# Polar metabolites detected in Escherichia coli BL21(DE3) resting cells by negative-mode HILIC LC-MS

Resting cells are harvested bacteria kept in a non-growing state so they can serve as whole-cell catalysts. Here, E. coli BL21(DE3) resting cells were studied as hosts for an enzyme cascade that converts methanol into rare sugars, and some were exposed to 500 mM methanol for 2 h at 30 °C to see how methanol affects their metabolism. The list gathers the compounds named across untreated and methanol-exposed cells, from polar extracts separated on an amide column and detected in negative ion mode.

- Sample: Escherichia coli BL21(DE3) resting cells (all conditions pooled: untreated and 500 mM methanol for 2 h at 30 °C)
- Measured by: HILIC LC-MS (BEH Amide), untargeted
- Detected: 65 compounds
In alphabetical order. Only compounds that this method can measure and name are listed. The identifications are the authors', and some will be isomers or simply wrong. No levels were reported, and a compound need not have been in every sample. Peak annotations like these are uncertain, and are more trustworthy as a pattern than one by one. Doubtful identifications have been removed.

- 1,6-Anhydro-N-acetylmuramic acid
- 2'-Deoxyinosine
- 2-Deoxyribose 5-phosphate
- 3-Deoxy-D-manno-octulosonic acid
- 3-Hydroxydecanoic acid
- 3-Hydroxymyristic acid
- 3-Isopropylmalic acid
- 3-Phosphoglyceric acid
- 4'-Phosphopantothenic acid
- 4-Hydroxybenzoic acid
- Adenine
- Adenylosuccinic acid
- Asp-Ile
- Aspartic acid
- Citric acid
- Coenzyme A
- Deoxyadenosine
- Deoxyuridine
- Dephospho-CoA
- Erythrose 4-phosphate
- FAD
- Fructose
- Fumaric acid
- gamma-Glu-Cys
- Glu-Ala
- Gluconic acid
- Glucosamine 6-phosphate
- Glutamic acid
- Glutathione disulfide
- Glyceraldehyde 3-phosphate
- Glyceric acid
- Glycerol 3-phosphate
- Guanine
- Guanosine
- Hypoxanthine
- Inosine
- Ketoleucine
- Lipid X
- LPE 14:0
- LPE 16:0
- LPE 16:1
- LPE 17:1
- Malic acid
- Methylerythritol phosphate
- Myristic acid
- N-(2,3-Dihydroxybenzoyl)serine
- N-Acetylglutamic acid
- N-Acetylmuramic acid 6-phosphate
- N-Succinylglutamic acid
- NAD+
- Nicotinic acid
- Phenylalanine
- Phosphoenolpyruvic acid
- Phosphoserine
- Pyridoxal 5'-phosphate
- Ribose 1-phosphate
- Sedoheptulose 7-phosphate
- Succinyl-CoA
- Tryptophan
- Tyrosine
- UDP-galactose
- UDP-glucuronic acid
- Uridine
- Xanthine
- Xanthosine

Many of the names belong to the Gram-negative cell envelope: 1,6-anhydro-N-acetylmuramic acid and N-acetylmuramic acid 6-phosphate from peptidoglycan turnover, 3-deoxy-D-manno-octulosonic acid, Lipid X and 3-hydroxymyristic acid from lipopolysaccharide and lipid A, and several lysophosphatidylethanolamines. Central carbon intermediates such as sedoheptulose 7-phosphate, erythrose 4-phosphate and phosphoenolpyruvic acid sit alongside cofactors including coenzyme A, FAD and NAD+. N-(2,3-dihydroxybenzoyl)serine is a building block of the siderophore enterobactin.